## TG 57:0

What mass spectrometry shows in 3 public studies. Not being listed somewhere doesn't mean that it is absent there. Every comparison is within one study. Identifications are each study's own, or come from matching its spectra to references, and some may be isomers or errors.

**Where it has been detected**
- breast milk (Homo sapiens) | 1 study
- blood plasma (Homo sapiens) | 1 study
- cultured cells (Mycolicibacterium smegmatis) | 1 study